**Cobalamin limitation versus repletion in Thalassiosira pseudonana under saturating light: reverse-phase metabolites**

Thalassiosira pseudonana CCMP1335 was grown under saturating light in medium either limited or replete in cobalamin (vitamin B12), and metabolites were measured by cyano reverse-phase positive-mode LC-MS. B12 is required by the diatom's methionine synthase, so limitation is expected to disturb S-adenosylmethionine-dependent methylation and the pathways that draw on S-adenosylmethionine.

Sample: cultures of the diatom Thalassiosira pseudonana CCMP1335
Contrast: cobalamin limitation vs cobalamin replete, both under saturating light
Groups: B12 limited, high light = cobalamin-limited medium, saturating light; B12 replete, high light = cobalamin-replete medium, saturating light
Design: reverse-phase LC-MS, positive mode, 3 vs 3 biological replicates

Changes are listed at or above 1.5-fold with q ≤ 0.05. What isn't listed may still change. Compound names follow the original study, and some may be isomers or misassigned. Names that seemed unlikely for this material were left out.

Of 9 compounds tested, 3 were higher and 5 lower in “B12 limited, high light” than in “B12 replete, high light”.

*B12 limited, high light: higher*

| molecule | fold | consistent replicates | q |
| --- | --- | --- | --- |
| S-Adenosylhomocysteine | 14-fold | 3/3 | 3e-05 |
| Tryptophan | 2.3-fold | 3/3 | 0.003 |
| Tyrosine | 1.9-fold | 3/3 | 0.003 |

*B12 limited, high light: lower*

| compound | fold | consistent replicates | q |
| --- | --- | --- | --- |
| 5'-Methylthioadenosine | 3.6-fold | 3/3 | 0.004 |
| Dimethylglycine | 3.6-fold | 3/3 | 0.02 |
| FMN | 2.1-fold | 3/3 | 0.0004 |
| Glutathione disulfide | 2-fold | 3/3 | 0.01 |
| Choline | 1.8-fold | 3/3 | 0.02 |

S-adenosylhomocysteine increases roughly fourteenfold under limitation. 5'-Methylthioadenosine, a by-product of polyamine synthesis from decarboxylated S-adenosylmethionine, falls about 3.6-fold. Dimethylglycine, FMN, glutathione disulfide and choline are also lower, while tryptophan and tyrosine are higher.